# PC 38:0

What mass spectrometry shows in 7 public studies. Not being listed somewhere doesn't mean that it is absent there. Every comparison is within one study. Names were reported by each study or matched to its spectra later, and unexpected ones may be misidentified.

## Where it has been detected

breast milk (Homo sapiens); 1 study
blood serum (Homo sapiens); 1 study
esophageal squamous cell carcinoma cells (Homo sapiens); 1 study
blood plasma (Homo sapiens); 1 study
blood plasma (Macaca fascicularis with Plasmodium knowlesi); 1 study
bone marrow plasma (Macaca fascicularis with Plasmodium knowlesi); 1 study
blood plasma (Macaca mulatta with Plasmodium knowlesi); 1 study
blood plasma (Rattus norvegicus); 1 study

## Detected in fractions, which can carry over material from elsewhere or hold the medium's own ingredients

bone marrow, blood plasma (Macaca mulatta with Plasmodium knowlesi); 1 study